SM 34:0

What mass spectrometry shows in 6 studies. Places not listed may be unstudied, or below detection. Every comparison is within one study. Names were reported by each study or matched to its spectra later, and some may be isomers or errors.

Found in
- blood plasma (Homo sapiens): 2 studies
- whole body (Anopheles coluzzii with Plasmodium falciparum): 1 study
- monocyte-derived macrophages (Homo sapiens with Mycobacterium tuberculosis): 1 study
- CD8-positive T cells (Mus musculus): 1 study
- blood plasma (Mus musculus): 1 study